Pro-Ser

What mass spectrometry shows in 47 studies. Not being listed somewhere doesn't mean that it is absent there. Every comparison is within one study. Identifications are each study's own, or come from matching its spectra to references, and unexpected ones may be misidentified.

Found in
feces (Homo sapiens)  5 studies
feces (Mus musculus)  5 studies
liver (Mus musculus)  3 studies
longissimus dorsi muscle (Ovis aries)  2 studies
intestinal contents (Acrossocheilus fasciatus)  1 study
salivary gland (Aedes aegypti)  1 study
whole body (Anopheles coluzzii with Plasmodium falciparum)  1 study
midgut (Bombyx mori)  1 study
hindgut (Cyprinus carpio)  1 study
hindgut (Cyprinus carpio with Aeromonas hydrophila)  1 study
intestinal contents (Cyprinus carpio)  1 study
liver (Eleutheronema tetradactylum)  1 study
biofilm (Enterococcus faecalis)  1 study
cecal contents (Gallus gallus)  1 study
jejunal contents (Gallus gallus)  1 study
cultured cells (Helicobacter pylori)  1 study
liver (Homo sapiens)  1 study
HONE-1 cells (Homo sapiens)  1 study
Huh7 cells (Homo sapiens)  1 study
HEK293 cells (Homo sapiens)  1 study
saliva (Homo sapiens)  1 study
colorectum (Homo sapiens)  1 study
cultured cells (Komagataella phaffii)  1 study
colon (Macaca fascicularis)  1 study
colon contents (Mus musculus)  1 study
cecal contents (Mus musculus)  1 study
blood serum (Mus musculus)  1 study
longissimus dorsi muscle (Oryctolagus cuniculus)  1 study
rumen fluid (Ovis aries)  1 study
feces (Rattus norvegicus)  1 study
midgut (Sesamia inferens)  1 study
intestinal contents (Siniperca chuatsi)  1 study
root (Sorghum bicolor)  1 study

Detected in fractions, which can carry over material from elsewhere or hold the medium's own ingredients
cultured cells, extracellular vesicles (Alicyclobacillus acidoterrestris)  1 study
cell suspension culture, soluble fraction (Arabidopsis thaliana)  1 study
cultured cells, culture medium (Enterococcus faecium)  1 study
cultured cells, culture medium (Limosilactobacillus fermentum)  1 study
cultured cells, extracellular vesicles (Shewanella oneidensis)  1 study
cultured cells, culture medium (Streptomyces sp. HU2014)  1 study

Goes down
feces of mice | DSS-induced colitis vs healthy | 2× (n=9)